## PE 18:1_18:2

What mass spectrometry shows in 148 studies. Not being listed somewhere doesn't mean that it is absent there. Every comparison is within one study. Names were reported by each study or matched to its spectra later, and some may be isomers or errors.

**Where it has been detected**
  blood plasma (Homo sapiens) — 11 studies
  liver (Mus musculus) — 11 studies
  blood serum (Homo sapiens) — 9 studies
  blood serum (Mus musculus) — 5 studies
  heart (Mus musculus) — 5 studies
  colon contents (Mus musculus) — 4 studies
  HCT116 cells (Homo sapiens) — 3 studies
  cultured cells (Candida albicans) — 2 studies
  breast milk (Homo sapiens) — 2 studies
  blood plasma (Mus musculus) — 2 studies
  brain (Mus musculus) — 2 studies
  skin (Mus musculus) — 2 studies
  forelimb (Ambystoma mexicanum) — 1 study
  embryo (Anopheles gambiae) — 1 study
  whole organism (Aphis gossypii) — 1 study
  liver (Aquarana catesbeiana) — 1 study
  root (Arabidopsis thaliana) — 1 study
  shoot (Arabidopsis thaliana) — 1 study
  milk (Bos taurus) — 1 study
  colostrum (Bos taurus) — 1 study
  rumen fluid (Bos taurus) — 1 study
  blood serum (Bos taurus) — 1 study
  lung (Canis lupus familiaris) — 1 study
  lung (Canis lupus familiaris with Toxocara canis) — 1 study
  seed (Coffea arabica) — 1 study
  CHO-K1 cells (Cricetulus griseus) — 1 study
  mycelium (Cytospora chrysosperma) — 1 study
  kidney marrow (Danio rerio) — 1 study
  mycelium (Diaporthe nobilis with Bacillus velezensis) — 1 study
  whole adult (Drosophila melanogaster) — 1 study
  head (Drosophila melanogaster) — 1 study
  whole body (Drosophila melanogaster) — 1 study
  cecal contents (Gallus gallus) — 1 study
  blood plasma (Gallus gallus) — 1 study
  blood plasma (Gallus gallus with Mycoplasma synoviae) — 1 study
  blood serum (Gallus gallus) — 1 study
  larva (Heligmosomoides polygyrus) — 1 study
  blood (Homo sapiens) — 1 study
  HONE-1 cells (Homo sapiens) — 1 study
  MT-4 cells (Homo sapiens) — 1 study
  HCCLM3 cells (Homo sapiens) — 1 study
  HAP1 cells (Homo sapiens) — 1 study
  feces (Homo sapiens) — 1 study
  HEK293T cells (Homo sapiens) — 1 study
  iPSC-derived brain organoids (Homo sapiens) — 1 study
  colorectal tumor (Homo sapiens) — 1 study
  breast cancer xenograft (Homo sapiens with Mus musculus) — 1 study
  breast cancer xenograft (Homo sapiens with Mus musculus with Gallus gallus) — 1 study
  HEK293 cells (Homo sapiens) — 1 study
  LIM1215 cells (Homo sapiens) — 1 study
  AGS cells (Homo sapiens) — 1 study
  NCI-H460 cells (Homo sapiens) — 1 study
  HEC-1-B cells (Homo sapiens) — 1 study
  tear fluid (Homo sapiens) — 1 study
  N/TERT-1 cells (Homo sapiens) — 1 study
  786-O xenograft tumor (Homo sapiens with Mus musculus) — 1 study
  glioma cells (Homo sapiens) — 1 study
  cortical organoids (Homo sapiens) — 1 study
  gastric cancer cell lines (Homo sapiens) — 1 study
  breast (Homo sapiens) — 1 study
  Ramos cells (Homo sapiens) — 1 study
  saliva (Homo sapiens) — 1 study
  urine (Homo sapiens) — 1 study
  gingiva (Homo sapiens) — 1 study
  meningioma (Homo sapiens) — 1 study
  HepG2 cells (Homo sapiens) — 1 study
  activated T cells (Homo sapiens) — 1 study
  OVCAR-8 cells (Homo sapiens) — 1 study
  786-O cells (Homo sapiens) — 1 study
  corpus callosum (Homo sapiens) — 1 study
  PANC-1 cells (Homo sapiens) — 1 study
  SW1990 cells (Homo sapiens) — 1 study
  larva (Lysiphlebia japonica) — 1 study
  pupa (Lysiphlebia japonica) — 1 study
  bone marrow-derived dendritic cells (Mus musculus) — 1 study
  gastrocnemius muscle (Mus musculus) — 1 study
  lung (Mus musculus) — 1 study
  duodenal contents (Mus musculus) — 1 study
  jejunal contents (Mus musculus) — 1 study
  ileal contents (Mus musculus) — 1 study
  EO771 cells (Mus musculus) — 1 study
  cancer-associated adipocytes (Mus musculus) — 1 study
  bone marrow-derived osteoclasts (Mus musculus) — 1 study
  skin wound (Mus musculus) — 1 study
  feces (Mus musculus) — 1 study
  feces (Mus musculus with Limosilactobacillus fermentum) — 1 study
  spleen B cells (Mus musculus) — 1 study
  inguinal white adipose tissue (Mus musculus) — 1 study
  tear fluid (Mus musculus) — 1 study
  colon (Mus musculus) — 1 study
  C2C12 cells (Mus musculus) — 1 study
  hepatocytes (Mus musculus) — 1 study
  milk (Mus musculus) — 1 study
  colon contents (Mus musculus with Toxoplasma gondii) — 1 study
  subcutaneous adipose tissue (Mus musculus) — 1 study
  lens (Mus musculus) — 1 study
  epididymal white adipose tissue (Mus musculus) — 1 study
  skeletal muscle (Mus musculus) — 1 study
  visceral white adipose tissue (Mus musculus) — 1 study
  embryonic stem cells (Mus musculus) — 1 study
  kidney (Mus musculus) — 1 study
  bone marrow-derived megakaryocytes (Mus musculus) — 1 study
  megakaryocytes (Mus musculus) — 1 study
  cerebral cortex (Mus musculus) — 1 study
  macrophages (Mus musculus) — 1 study
  retina (Mus musculus) — 1 study
  colon contents (Mus musculus with Trichinella spiralis) — 1 study
  hippocampus (Mus musculus) — 1 study
  abdominal aorta (Oryctolagus cuniculus) — 1 study
  skeletal muscle satellite cells (Ovis aries) — 1 study
  left ventricle (Papio anubis) — 1 study
  mycelium (Penicillium italicum) — 1 study
  blood serum (Rattus norvegicus) — 1 study
  cecal content (Rattus norvegicus) — 1 study
  liver (Rattus norvegicus) — 1 study
  cardiomyocytes (Rattus norvegicus) — 1 study
  seed (Sorghum bicolor) — 1 study
  backfat (Sus scrofa) — 1 study
  liver (Sus scrofa) — 1 study
  blood serum (Sus scrofa) — 1 study
  larva (Tenebrio molitor) — 1 study
  anther (Triticum aestivum) — 1 study
  bloodstream form (Trypanosoma brucei) — 1 study
  berry (Vitis vinifera) — 1 study

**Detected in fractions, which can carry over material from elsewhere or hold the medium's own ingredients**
  flight muscle, mitochondria (Drosophila melanogaster) — 1 study
  Huh7 cells, Golgi apparatus (Homo sapiens) — 1 study
  adipocytes, culture medium (Homo sapiens) — 1 study

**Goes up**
  citrate blood plasma from adults; critical vs non-critical COVID-19: 1.9-fold (n=18)
  serum of adult COVID-19 patients without major comorbidities; fatal vs asymptomatic COVID-19: 2.4-fold (n=16)
  megakaryocytes differentiated in culture with thrombopoietin from bone marrow cells of C57BL/6J mice; day 3 vs day 1 of megakaryocyte differentiation: 4.1-fold (n=3)
  megakaryocytes differentiated in culture with thrombopoietin from bone marrow cells of C57BL/6J mice; day 7 vs day 1 of megakaryocyte differentiation: 3-fold (n=3)
  mouse EO771 breast cancer cells; palmitoleic acid (5 µM, 2 days) vs DMSO: 2-fold (n=3)
  heart tissue of C57BL/6J mice; four weeks of swimming exercise vs sedentary: 2-fold (n=5)
  kidneys of 8-month-old female C57BL/6J mice; avasimibe vs none, both on a high-fat diet: 1.5-fold (n=3)
  megakaryocytes from bone marrow of C57BL/6J mice; Triacsin C vs DMSO vehicle, both 7 days with thrombopoietin: 1.9-fold (n=3)
  human OVCAR-8 ovarian carcinoma cells; MMD knockout vs non-targeting control: 2-fold (n=3)
  donor T follicular helper cells sorted from spleens of mouse recipients 8 days after LCMV infection; Acaca deficiency vs control, day 8 after LCMV infection: 1.5-fold (n=4)

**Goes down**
  anthers of wheat (Triticum aestivum); Zadoks stage 65 vs stage 60: 1.5-fold (n=6)
  blood serum of adult male C57BL/6J mice; high-fat diet vs standard diet, NQO1 transgenic: 2.1-fold (n=5)
  serum of adult COVID-19 patients without major comorbidities; mild vs asymptomatic COVID-19: 1.6-fold (n=53)
  kidneys of male C57BL/6J mice; ischemia-reperfusion injury (45 days) vs uninjured, aged mice: 1.7-fold (n=3)
  liver of mice; methionine-choline deficient diet vs control diet: 4.4-fold (n=6)
  liver of adult male C57BL/6J mice; high-fat diet vs standard diet, wild type: 1.8-fold (n=5)
  liver of adult male C57BL/6J mice; high-fat diet vs standard diet, NQO1 transgenic: 1.9-fold (n=5)
  megakaryocytes from bone marrow of C57BL/6J mice; day 7 thrombopoietin culture vs freshly isolated day 0: 1.7-fold (n=3)
  rumen fluid of lactating Holstein cows vs rumen fluid of Holstein growing heifers; lactating cows vs growing heifers, normal period: 2.7-fold (n=6)
  human tear fluid collected on Schirmer strips; dry eye disease vs healthy: 1.6-fold (n=3)
  visceral white adipose tissue of adult male C57BL/6J mice; high-fat diet vs standard diet, wild type: 1.8-fold (n=5)